Fucoxanthin

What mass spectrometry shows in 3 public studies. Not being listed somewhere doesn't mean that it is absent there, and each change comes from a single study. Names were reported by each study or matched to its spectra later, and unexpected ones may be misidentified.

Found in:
* cultured cells (Chaetoceros tenuissimus) — 1 study
* cultured cells (Pseudo-nitzschia multistriata) — 1 study

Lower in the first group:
* 300 m vs 150 m depth — sinking particles (marine snow) collected by net trap in the North Pacific Subtropical Gyre — 3.5× (n=13)